# CL 68:4

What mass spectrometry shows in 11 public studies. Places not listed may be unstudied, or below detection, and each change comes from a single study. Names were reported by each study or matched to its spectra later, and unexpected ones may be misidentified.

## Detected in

• cultured cells (Saccharomyces cerevisiae): 2 studies
• CHO-K1 GS cells (Cricetulus griseus): 1 study
• CHO-K1 cells (Cricetulus griseus): 1 study
• CHO-S cells (Cricetulus griseus): 1 study
• CHO DG44 cells (Cricetulus griseus): 1 study
• CHO-DXB11 cells (Cricetulus griseus): 1 study
• heart left ventricle (Homo sapiens): 1 study
• skin fibroblasts (Homo sapiens): 1 study
• esophageal squamous cell carcinoma cells (Homo sapiens): 1 study
• C2C12 cells (Mus musculus): 1 study
• heart (Mus musculus): 1 study
• brown adipose tissue (Mus musculus): 1 study
• RAW264.7 cells (Mus musculus): 1 study
• cerebral cortex (Mus musculus): 1 study
• cultured cells (Mycolicibacterium smegmatis): 1 study

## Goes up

• mouse C2C12 cells | brown adipocyte-like differentiation (96 h) vs undifferentiated, wild type | 2.5× (n=3)
• heart of mice | Taz knockout vs wild type, both on control chow | 5.7× (n=6)